Title: TG 44:2

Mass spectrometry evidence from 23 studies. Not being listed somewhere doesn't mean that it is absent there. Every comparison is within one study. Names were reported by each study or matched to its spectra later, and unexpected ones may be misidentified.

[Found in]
blood plasma (Homo sapiens)  5 studies
blood serum (Homo sapiens)  2 studies
heart (Mus musculus)  2 studies
cultured cells (Chaetoceros tenuissimus)  1 study
seed (Chenopodium quinoa)  1 study
Huh7 cells (Homo sapiens)  1 study
skeletal muscle (Homo sapiens)  1 study
heart left ventricle (Homo sapiens)  1 study
breast cancer cell lines (Homo sapiens)  1 study
urine (Homo sapiens)  1 study
breast milk (Homo sapiens)  1 study
esophageal squamous cell carcinoma cells (Homo sapiens)  1 study
OVCAR-8 cells (Homo sapiens)  1 study
gastrocnemius muscle (Mus musculus)  1 study
brown adipose tissue (Mus musculus)  1 study
ovary (Mytilus edulis)  1 study
testis (Mytilus edulis)  1 study
ocean water column (microbial community)  1 study

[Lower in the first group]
human blood serum; chronic hepatitis B immune tolerant phase vs healthy: 1.5x (n=18)
human blood serum; chronic hepatitis B immune active phase vs healthy: 1.6x (n=12)

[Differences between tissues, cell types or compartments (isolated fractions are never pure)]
Mytilus edulis; ovary vs testis: 5.7x higher (n=43)